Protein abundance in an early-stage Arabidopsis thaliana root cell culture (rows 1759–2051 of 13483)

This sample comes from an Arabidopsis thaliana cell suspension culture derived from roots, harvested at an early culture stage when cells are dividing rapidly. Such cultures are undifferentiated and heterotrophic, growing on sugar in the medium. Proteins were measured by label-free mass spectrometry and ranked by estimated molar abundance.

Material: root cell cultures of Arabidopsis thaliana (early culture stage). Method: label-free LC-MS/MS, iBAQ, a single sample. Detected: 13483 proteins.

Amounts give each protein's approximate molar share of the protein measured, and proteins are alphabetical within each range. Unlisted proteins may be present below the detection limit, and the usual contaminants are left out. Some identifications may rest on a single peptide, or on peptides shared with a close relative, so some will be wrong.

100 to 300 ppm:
Indole-3-acetaldehyde oxidase (AAO1) [Q7G193]; Acyl-coenzyme A oxidase 4, peroxisomal (ACX4) [Q96329]; Ubiquinol oxidase 1b, mitochondrial (AOX1B) [O23913]; Zinc finger CCCH domain-containing protein 4 (At1g07360) [Q9LNV5]; NAD-dependent epimerase/dehydratase domain-containing protein (At1g09490) [AT1G09490]; Protein SDA1 (At1g13160) [AT1G13160]; At1g29320 (At1g29320) [AT1G29320]; Translation initiation factor eIF2B subunit alpha (At1g53880) [AT1G53880]; Transmembrane emp24 domain-containing protein p24delta10 (At1g69460) [Q8VY92]; At2g03640 (At2g03640) [AT2G03640]; NADH dehydrogenase [ubiquinone] 1 alpha subcomplex subunit 13-B (At2g33220) [O49313]; Translation initiation factor eIF2B subunit epsilon (At2g34970) [AT2G34970]; Uncharacterized protein (At2g35736) [AT2G35736]; Small ribosomal subunit protein mS80 (rPPR6) (At3g02650) [P0C896]; (thale cress) hypothetical protein (At3g07568) [AT3G07568]; (thale cress) hypothetical protein (At3g11800) [AT3G11800]; Dienelactone hydrolase domain-containing protein (At3g23600) [AT3G23600].
Palmitoyl-protein thioesterase 1 (At3g60340) [AT3G60340]; Dihydrolipoyllysine-residue succinyltransferase component of 2-oxoglutarate dehydrogenase complex 2, mitochondrial (At4g26910) [Q8H107]; Prolyl carboxypeptidase like protein (At4g36195) [AT4G36195]; AT5G05520; Tropinone reductase homolog At5g06060 (At5g06060) [Q9LHT0]; At5g10460 (At5g10460) [AT5G10460]; U3 small nucleolar RNA-associated protein 18 homolog (At5g14050) [Q9FMU5]; tRNA (guanine-N(7)-)-methyltransferase (At5g24840) [Q8GXB7]; AT5G46840; ATE1 [AT1G13690]; Chaperone protein dnaJ 2 (ATJ2) [P42825]; Protein AUXIN RESPONSE 4 (AXR4) [Q9FZ33]; Mitochondrial carnitine/acylcarnitine carrier-like protein (BOU) [Q93XM7]; Cytochrome b5 isoform A (CB5-A) [Q9FDW8]; ATP-dependent Clp protease proteolytic subunit-related protein 3, chloroplastic (CLPR3) [Q8L770]; COP9 signalosome complex subunit 1 (CSN1) [P45432]; COP9 signalosome complex subunit 6a (CSN6A) [Q8W206].
Cold shock domain-containing protein 3 (CSP3) [Q94C69]; Cyclin-B1-2 (CYCB1-2) [Q39067]; Cytochrome B5 isoform D (CYTB5-D) [Q9ZWT2]; 4-hydroxy-tetrahydrodipicolinate reductase 2, chloroplastic (DAPB2) [Q8LB01]; Deoxyuridine 5'-triphosphate nucleotidohydrolase (DUT) [Q9STG6]; YTH domain-containing protein ECT1 (ECT1) [Q3MK94]; Eukaryotic translation initiation factor isoform 4G-2 (EIF(ISO)4G2) [O82233]; Fumarylacetoacetase (FAH) [Q8RW90]; Oleoyl-acyl carrier protein thioesterase 1, chloroplastic (FATA) [Q42561]; Hydroxyacylglutathione hydrolase cytoplasmic (GLX2-2) [O24496]; Zinc finger BED domain-containing protein DAYSLEEPER (HAT) [Q9M2N5]; Inositol polyphosphate multikinase beta (IPK2b) [Q9FLT2]; 2-C-methyl-D-erythritol 4-phosphate cytidylyltransferase, chloroplastic (ISPD) [P69834]; 4-hydroxy-3-methylbut-2-en-1-yl diphosphate synthase (ferredoxin), chloroplastic (ISPG) [F4K0E8]; Adrenodoxin-like protein 2, mitochondrial (MFDX2) [Q8S904]; MLP-like protein 34 (MLP34) [Q9SSK7]; Histone-binding protein MSI1 (MSI1) [O22467].
5'-methylthioadenosine nucleosidase (MTN1) [Q9T0I8]; E3 ubiquitin-protein ligase ORTHRUS 1 (ORTH1) [Q9FKA7]; Prolyl 4-hydroxylase 2 (P4H2) [F4JAU3]; Probable prolyl 4-hydroxylase 4 (P4H4) [Q8LAN3]; Probable plastid-lipid-associated protein 1, chloroplastic (PAP1) [O81439]; Protein disulfide isomerase-like 1-3 (PDIL1-3) [Q8VX13]; Peroxisomal and mitochondrial division factor 1 (PMD1) [Q9LXR8]; U4/U6 small nuclear ribonucleoprotein Prp31 homolog (PRP31) [Q8RXN6]; Pinoresinol reductase 2 (PRR2) [Q9SVP6]; Periodic tryptophan protein 2 (PWP2) [Q8VYZ5]; Ras-related protein RABA1e (RABA1E) [O49513]; Protein ROOT HAIR DEFECTIVE 3 (RHD3) [P93042]; Trifunctional UDP-glucose 4,6-dehydratase/UDP-4-keto-6-deoxy-D-glucose 3,5-epimerase/UDP-4-keto-L-rhamnose-reductase RHM3 (RHM3) [Q9LH76]; Replication protein A 32 kDa subunit B (RPA2B) [Q8LFJ8]; Probable ribose-5-phosphate isomerase 3, chloroplastic (RPI3) [Q9S726]; Large ribosomal subunit protein uL3m (RPL3B) [Q9LRN8]; Large ribosomal subunit protein uL6c (RPL6) [O23049].
Small ribosomal subunit protein uS9m (RPS9M) [Q8L6Z4]; Exosome complex component RRP4 homolog (RRP4) [Q9ZVT7]; Serine/arginine-rich splicing factor RS2Z33 (RS2Z33) [Q8VYA5]; Adenosylhomocysteinase 2 (SAHH2) [Q9LK36]; Glycerol-3-phosphate dehydrogenase SDP6, mitochondrial (SDP6) [Q9SS48]; SKP1-like protein 1B (SKP1B) [Q9FHW7]; Cytosolic sulfotransferase 16 (SOT16) [Q9C9D0]; Probable sucrose-phosphate synthase 2 (SPS2) [Q9FY54]; Protein SRC2 homolog (SRC2) [O04023]; Signal recognition particle subunit SRP54 3 (SRP-54C) [P49967]; Dolichyl-diphosphooligosaccharide--protein glycosyltransferase subunit STT3A (STT3A) [Q93ZY3]; TRM82 [AT1G03110]; Enhancer of mRNA-decapping protein 4 (VCS) [Q9LTT8]; V-type proton ATPase subunit d2 (VHA-d2) [Q9LHA4]; V-type proton ATPase subunit G1 (VHA-G1) [O82628]; 5'-3' exoribonuclease 3 (XRN3) [Q9FQ03].

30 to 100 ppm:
ADP,ATP carrier protein 2, chloroplastic (AATP2) [P92935]; ABC transporter C family member 3 (ABCC3) [Q9LK64]; ABC transporter I family member 6, chloroplastic (ABCI6) [Q9CAF5]; ATP-citrate synthase alpha chain protein 1 (ACLA-1) [Q9SGY2]; Acyl carrier protein 3, chloroplastic (ACP3) [P25702]; Acetyl-coenzyme A synthetase, chloroplastic/glyoxysomal (ACS) [B9DGD6]; Acyl-coenzyme A oxidase 3, peroxisomal (ACX3) [P0CZ23]; ADP-ribosylation factor GTPase-activating protein AGD5 (AGD5) [Q9FL69]; AT-hook motif nuclear-localized protein 1 (AHL1) [Q8VYJ2]; Histidine-containing phosphotransfer protein 2 (AHP2) [Q9ZNV8]; Bifunctional aspartokinase/homoserine dehydrogenase 1, chloroplastic (AKHSDH1) [Q9SA18]; Aminoaldehyde dehydrogenase ALDH10A8, chloroplastic (ALDH10A8) [Q9S795]; AP-2 complex subunit alpha-2 (ALPHAC-AD) [Q8LPK4]; Metacaspase-4 (AMC4) [O64517]; L-aspartate oxidase, chloroplastic (AO) [Q94AY1]; Ubiquinol oxidase 1a, mitochondrial (AOX1A) [Q39219].
Adenine phosphoribosyltransferase 1, chloroplastic (APT1) [P31166]; Pumilio homolog 2 (APUM2) [Q9ZW06]; Uncharacterized protein At1g02080 (At1g02080) [AT1G02080]; Ubiquitin-like modifier-activating enzyme 5 (At1g05350) [O23034]; FAM136A-like protein (DUF842) (At1g05730) [AT1G05730]; 3-hydroxyisobutyryl-CoA hydrolase-like protein 5 (At1g06550) [Q9SHJ8]; P-loop containing nucleoside triphosphate hydrolases superfamily protein (At1g06720) [AT1G06720]; Large ribosomal subunit protein uL29m (At1g07830) [AT1G07830]; NADPH-dependent pterin aldehyde reductase (At1g10310) [Q9SY73]; RNA cytidine acetyltransferase 1 (At1g10490) [Q9XIK4]; Pre-mRNA-processing factor 17 (At1g10580) [AT1G10580]; Ribosomal RNA-processing protein 17 (At1g11240) [AT1G11240]; (thale cress) hypothetical protein (At1g14710) [AT1G14710]; AT1G15420; RmlC-like jelly roll fold protein (At1g19130) [AT1G19130]; Protein groES (At1g23100) [AT1G23100].
Uncharacterized protein At1g36050 (At1g36050) [AT1G36050]; (thale cress) hypothetical protein (At1g52670) [AT1G52670]; Uncharacterized protein (At1g66080) [AT1G66080]; Arginine--tRNA ligase, cytoplasmic (At1g66530) [Q9C713]; Hypoxanthine phosphoribosyltransferase (At1g71750) [AT1G71750]; At1g75700 (At1g75510) [AT1G75510]; Ubiquitin-fold modifier 1 (At1g77710) [Q9CA23]; (thale cress) hypothetical protein (At1g78150) [AT1G78150]; EP1-like glycoprotein 3 (At1g78850) [Q9ZVA4]; At2g16940 (At2g16940) [AT2G16940]; protein-synthesizing GTPase (At2g18720) [AT2G18720]; Zinc finger CCCH domain-containing protein 21 (At2g20280) [Q9SK74]; Zinc finger CCCH domain-containing protein 24 (At2g28450) [Q8L7S3]; Uncharacterized protein At2g32170 (At2g32170) [AT2G32170]; Uncharacterized protein At2g38710 (At2g38710) [Q9ZVJ2]; Appr-1-p processing enzyme family protein (At2g40600) [AT2G40600].
ATP synthase E chain (At3g01130) [AT3G01130]; AT3G05000; Translation initiation factor eIF2B subunit beta (At3g07300) [AT3G07300]; Nucleolar protein 56 (At3g12860) [AT3G12860]; NAD(P)-binding Rossmann-fold superfamily protein (At3g20790) [AT3G20790]; Translocation protein SEC62 (At3g20920) [AT3G20920]; Alpha-mannosidase At3g26720 (At3g26720) [P94078]; AT3g27570/MMJ24_12 (At3g27570) [AT3G27570]; Nascent polypeptide-associated complex subunit alpha-like protein 2 (At3g49470) [Q94JX9]; glucan endo-1,3-beta-D-glucosidase (At3g55430) [AT3G55430]; Phenylalanine--tRNA ligase, chloroplastic/mitochondrial (At3g58140) [Q94K73]; Deoxyhypusine hydroxylase (At3g58180) [Q94JW0]; Phosphoglycerate mutase family protein (At3g60440) [AT3G60440]; AT4g02370 protein (At4g02370) [AT4G02370]; At4g09890 (At4g09890) [AT4G09890]; Single-stranded DNA-binding protein, mitochondrial (At4g11060) [Q84J78].
Ankyrin repeat family protein (At4g19150) [AT4G19150]; DDB1- and CUL4-associated factor 13 (At4g28450) [AT4G28450]; Probable 3-hydroxyisobutyrate dehydrogenase-like 1, mitochondrial (At4g29120) [Q9SZE1]; AT4G29260; Glucan endo-1,3-beta-glucosidase 5 (At4g31140) [Q9M088]; Uncharacterized protein (At4g32930) [AT4G32930]; NFACT RNA-binding domain-containing protein (At5g11500) [AT5G11500]; At5g19300 (At5g19300) [AT5G19300]; Beta-D-glucan exohydrolase-like protein (At5g20950) [AT5G20950]; Probable RNA 3'-terminal phosphate cyclase-like protein (At5g22100) [Q9C578]; At5g24260 (At5g24260) [AT5G24260]; AT5g26280/T19G15_130 (At5g26280) [AT5G26280]; Pre-rRNA-processing protein TSR2 (At5g27990) [AT5G27990]; Uncharacterized protein (At5g28740) [AT5G28740]; Fcf2 pre-rRNA processing protein (At5g30495) [AT5G30495]; AT5G35430.
Oleosin 21.2 kDa (At5g40420) [Q39165]; Uncharacterized protein (At5g53800) [AT5G53800]; (thale cress) hypothetical protein (At5g58640) [AT5G58640]; Probable quinone oxidoreductase (At5g61510) [AT5G61510]; Uncharacterized protein (At5g64250) [AT5G64250]; glucose-6-phosphate 1-epimerase (At5g66530) [AT5G66530]; Beta carbonic anhydrase 5, chloroplastic (BCA5) [Q94CE3]; Brefeldin A-inhibited guanine nucleotide-exchange protein 5 (BIG5) [F4IXW2]; Adenine nucleotide transporter BT1, chloroplastic/mitochondrial (BT1) [Q9SUV1]; Mitotic checkpoint protein BUB3.1 (BUB3.1) [Q9LJN8]; Protein CIA1 (CIA1) [O80990]; Chaperone protein ClpC2, chloroplastic (CLPC2) [Q9SXJ7]; ATP-dependent Clp protease proteolytic subunit 5, chloroplastic (CLPP5) [Q9S834]; Protein CLP1 homolog (CLPS3) [Q9SR06]; DNA (cytosine-5)-methyltransferase CMT3 (CMT3) [Q94F88]; Cleavage and polyadenylation specificity factor subunit 3-I (CPSF73-I) [Q9C952].
COP9 signalosome complex subunit 4 (CSN4) [Q8L5U0]; COP9 signalosome complex subunit 7 (CSN7) [Q94JU3]; COP9 signalosome complex subunit 8 (CSN8) [P43255]; Citrate synthase 3, peroxisomal (CSY3) [Q9SJH7]; Cyclase-like protein 1 (CYCLASE1) [Q93V74]; Cysteine proteinase inhibitor 4 (CYS4) [Q84WT8]; Mannose-1-phosphate guanylyltransferase 1 (CYT1) [O22287]; Cytochrome b5 isoform B (CYTB5-B) [O48845]; Lariat debranching enzyme (DBR1) [Q94K01]; DEK domain-containing chromatin-associated protein 3 (DEK3) [Q9SUA1]; DUF724 domain-containing protein 1 (DUF1) [Q9ZVT1]; Enoyl-CoA hydratase 2, peroxisomal (ECH2) [Q8VYI3]; EH domain-containing protein 2 (EHD2) [B3LF48]; ER membrane protein complex subunit 8/9 homolog (EMB2731) [Q9FG71]; Protein EMBRYO DEFECTIVE 514 (EMB514) [Q8L557]; Protein FATTY ACID EXPORT 3, chloroplastic (FAX3) [Q9ZVH7].
Fructose-bisphosphate aldolase 4, cytosolic (FBA4) [F4KGQ0]; Formate dehydrogenase, chloroplastic/mitochondrial (FDH1) [Q9S7E4]; FKBP12-interacting protein of 37 kDa (FIP37) [Q9ZSZ8]; Ferredoxin-thioredoxin reductase catalytic chain, chloroplastic (FTRC) [Q9SJ89]; Glutamate--glyoxylate aminotransferase 1 (GGAT1) [Q9LR30]; GBF-interacting protein 1 (GIP1) [Q8VZS6]; GBF-interacting protein 1-like (GIP1L) [A4FVR1]; L-galactono-1,4-lactone dehydrogenase, mitochondrial (GLDH) [Q9SU56]; Glycine dehydrogenase (decarboxylating) 2, mitochondrial (GLDP2) [O80988]; Glucose-6-phosphate/phosphate translocator 1, chloroplastic (GPT1) [Q9M5A9]; 14-3-3-like protein GF14 chi (GRF1) [P42643]; Glutamate-1-semialdehyde 2,1-aminomutase 1, chloroplastic (GSA1) [P42799]; Glutathione S-transferase U12 (GSTU12) [Q6NMS0]; Large ribosomal subunit protein uL14mz (HLP) [Q93Z17]; High mobility group B protein 5 (HMGB5) [O49597]; Glyoxylate/hydroxypyruvate reductase A HPR2 (HPR2) [Q9CA90].
Protein phosphatase inhibitor 2 (I-2) [Q9LTK0]; Isocitrate dehydrogenase [NAD] catalytic subunit 6, mitochondrial (IDH6) [Q8LG77]; Probable alkaline/neutral invertase B (INVB) [Q9SW48]; Isopentenyl-diphosphate Delta-isomerase I, chloroplastic (IPP1) [Q38929]; Iron-sulfur cluster assembly protein 1 (ISU1) [O49627]; SNF1-related protein kinase catalytic subunit alpha KIN10 (KIN10) [Q38997]; Kinesin-like protein KIN-14J (KIN14J) [B3H6Z8]; Ent-kaurene oxidase, chloroplastic (KO) [Q93ZB2]; Long chain acyl-CoA synthetase 7, peroxisomal (LACS7) [Q8LKS5]; Long chain acyl-CoA synthetase 8 (LACS8) [Q9SJD4]; U4/U6 small nuclear ribonucleoprotein PRP4-like protein (LIS) [O22212]; Sm-like protein LSM4 (LSM4) [F4K4E3]; Multiprotein-bridging factor 1a (MBF1A) [Q9SJI8]; Multiprotein-bridging factor 1b (MBF1B) [Q9LXT3]; DNA replication licensing factor MCM3 (MCM3) [Q9FL33]; DNA replication licensing factor MCM6 (MCM6) [F4KAB8].
M phase phosphoprotein 10 (MPP10) [Q9FJY5]; NAD-dependent malic enzyme 1, mitochondrial (NAD-ME1) [Q9SIU0]; Cysteine desulfurase 1, chloroplastic (NFS2) [Q93WX6]; Nitrilase 2 (NIT2) [P32962]; Notchless protein homolog (NLE1) [Q9FLX9]; DNA-directed RNA polymerases II, IV and V subunit 10 (NRPB10) [Q8LFJ6]; Vesicle-fusing ATPase (NSF) [Q9M0Y8]; Nudix hydrolase 3 (NUDT3) [Q8L831]; Nuclear pore complex protein NUP155 (NUP155) [F4HXV6]; Nuclear pore complex protein NUP205 (NUP205) [F4KBW6]; Nuclear pore complex protein NUP58 (NUP58) [Q8RWH9]; Organellar oligopeptidase A, chloroplastic/mitochondrial (OOP) [Q94AM1]; Mitochondrial inner membrane protein OXA1 (OXA1) [Q42191]; 5-oxoprolinase 1 (OXP1) [Q9FIZ7]; Polyadenylate-binding protein 2 (PABN2) [Q9FJN9]; Serine/threonine-protein phosphatase 5 (PAPP5) [Q84XU2].
ATP-dependent 6-phosphofructokinase 5, chloroplastic (PFK5) [Q8VYN6]; Pyridoxal kinase (PK) [Q8W1X2]; Phospholipase D gamma 1 (PLDGAMMA1) [Q9T053]; Polyribonucleotide nucleotidyltransferase 2, mitochondrial (PNP2) [Q9S7G6]; Serine/threonine-protein phosphatase 2A 65 kDa regulatory subunit A alpha isoform (PP2AA1) [Q38845]; Peter Pan-like protein (PPAN) [Q9ASU7]; PRA1 family protein B4 (PRA1B4) [O80915]; Plant UBX domain-containing protein 1 (PUX1) [Q9LK22]; Plant UBX domain-containing protein 10 (PUX10) [Q9M0N1]; Plant UBX domain-containing protein 8 (PUX8) [F4JPR7]; Aspartate carbamoyltransferase, chloroplastic (PYRB) [P49077]; Ras-related protein RABA2a (RABA2A) [O04486]; Ras-related protein RABD1 (RABD1) [Q9ZRE2]; Ubiquitin receptor RAD23b (RAD23B) [Q84L33]; Protein RALF-like 34 (RALFL34) [Q9FHA6]; DEAD-box ATP-dependent RNA helicase 21 (RH21) [P93008].
DEAD-box ATP-dependent RNA helicase 25 (RH25) [Q94C75]; DEAD-box ATP-dependent RNA helicase 26 (RH26) [Q9FNM7]; DEAD-box ATP-dependent RNA helicase 34 (RH34) [Q9C8J1]; DEAD-box ATP-dependent RNA helicase 8 (RH8) [Q8RXK6]; 26S proteasome regulatory subunit RPN13 (RPN13) [O48726]; 26S proteasome non-ATPase regulatory subunit 2 homolog B (RPN1B) [Q6XJG8]; Small ribosomal subunit protein uS11c (rps11) [P56802]; Small ribosomal subunit protein uS12m (RPS12) [P92532]; Small ribosomal subunit protein uS8my (RPS15AE) [Q9M0E0]; Small ribosomal subunit protein uS7m (RPS7) [P92557]; Small ribosomal subunit protein uS8c (rps8) [P56801]; Exosome complex component RRP41 homolog (RRP41) [Q9SP08]; Short-chain dehydrogenase reductase 3a (SDR3a) [O80713]; 25.3 kDa vesicle transport protein SEC22-1 (SEC221) [Q94AU2]; Protein SEH1 (SEH1) [Q93VR9]; SNW/SKI-interacting protein (SKIP) [O80653].
SEC1 family transport protein SLY1 (SLY1) [Q9SL48]; Sulfite oxidase (SOX) [Q9S850]; Stromal processing peptidase, chloroplastic (SPP) [Q9FIH8]; Serine/arginine-rich splicing factor SR30 (SR30) [Q9XFR5]; Thiamine biosynthetic bifunctional enzyme TH1, chloroplastic (TH1) [Q5M731]; Bifunctional dihydrofolate reductase-thymidylate synthase 1 (THY-1) [Q05762]; Mitochondrial import inner membrane translocase subunit TIM14-2 (TIM14-2) [Q9SF33]; Transmembrane 9 superfamily member 11 (TMN11) [Q9FYQ8]; TOM1-like protein 1 (TOL1) [Q9LFL3]; Probable alpha,alpha-trehalose-phosphate synthase [UDP-forming] 7 (TPS7) [Q9LMI0]; tRNA (carboxymethyluridine(34)-5-O)-methyltransferase (TRM9) [Q94A09]; Splicing factor U2af small subunit B (U2AF35B) [Q9FMY5]; Splicing factor U2af large subunit B (U2AF65B) [Q8L716]; Ubiquitin-conjugating enzyme E2 4 (UBC4) [P42748]; Urease accessory protein G (UREG) [O64700]; V-type proton ATPase subunit H (VHA-H) [Q9LX65].
Xyloglucan endotransglucosylase/hydrolase protein 4 (XTH4) [Q39099].